**12-Ketolithocholic acid**

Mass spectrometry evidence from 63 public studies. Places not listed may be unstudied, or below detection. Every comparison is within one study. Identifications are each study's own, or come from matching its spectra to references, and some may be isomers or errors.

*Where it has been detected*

- feces (Homo sapiens)  18 studies
- feces (Mus musculus)  15 studies
- blood serum (Mus musculus)  6 studies
- cecal contents (Gallus gallus)  3 studies
- blood serum (Homo sapiens)  3 studies
- cecal contents (Mus musculus)  3 studies
- liver (Mus musculus)  2 studies
- blood serum (Rattus norvegicus)  2 studies
- feces (Rattus norvegicus)  2 studies
- cecal content (Rattus norvegicus)  2 studies
- jejunum (Bos grunniens)  1 study
- jejunum (Bos grunniens with Escherichia coli)  1 study
- jejunum (Bos grunniens with Escherichia coli with Pediococcus pentosaceus)  1 study
- meconium (Homo sapiens)  1 study
- blood plasma (Homo sapiens)  1 study
- feces (Manis javanica with Manis pentadactyla)  1 study
- hepatocellular carcinoma (Mus musculus)  1 study
- feces (Mus musculus with Saccharomyces boulardii)  1 study
- blood plasma (Mus musculus)  1 study
- intestine (Mus musculus)  1 study
- colonic contents (Ovis aries)  1 study
- blood plasma (Rattus norvegicus)  1 study
- colon (Rattus norvegicus)  1 study
- ileal contents (Rattus norvegicus)  1 study

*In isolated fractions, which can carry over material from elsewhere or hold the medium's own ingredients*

- in vitro gut fermenter, ascending colon compartment, culture medium (microbial community)  1 study
- in vitro gut fermenter, transverse colon compartment, culture medium (microbial community)  1 study
- in vitro gut fermenter, descending colon compartment, culture medium (microbial community)  1 study

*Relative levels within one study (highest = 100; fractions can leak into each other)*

- Homo sapiens: feces 100, in vitro gut fermenter, transverse colon compartment culture medium 86, in vitro gut fermenter, descending colon compartment culture medium 78, in vitro gut fermenter, ascending colon compartment culture medium 5

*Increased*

- Parkinson's disease vs healthy controls, in human blood plasma: 2.8-fold (n=20)
- podophyllotoxin (20 mg/kg/day) vs control, in serum of Sprague-Dawley rats: 3.8-fold (n=7)
- Guanxinning tablet (600 mg/kg/d, 6 weeks) vs vehicle, both on a high-fat diet, in cecal contents of male ICR mice: 2.7-fold (n=6)
- Hypsizygus marmoreus vs none, both on a high-fat diet, in feces of mice: 1.7-fold (n=5)

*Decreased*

- high-fat high-fructose diet vs basal diet (10 weeks), in blood plasma of male Sprague-Dawley rats: 2.9-fold (n=6)
- high-fat diet vs normal chow, both under normal light/dark cycle, in cecal contents of male C57BL/6J mice: 2.9-fold (n=6)
- antibiotic treatment vs untreated, in feces of female C57BL/6J mice: quantified only in control (n=8)

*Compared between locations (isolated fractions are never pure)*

- descending colon vs ascending colon compartment, in culture supernatant from the descending colon compartment of a SHIME in vitro gut fermenter inoculated with human feces vs culture supernatant from the ascending colon compartment of a SHIME in vitro gut fermenter inoculated with human feces: 9.7-fold higher (n=26)
- transverse colon vs ascending colon compartment, in culture supernatant from the transverse colon compartment of a SHIME in vitro gut fermenter inoculated with human feces vs culture supernatant from the ascending colon compartment of a SHIME in vitro gut fermenter inoculated with human feces: 9.3-fold higher (n=26)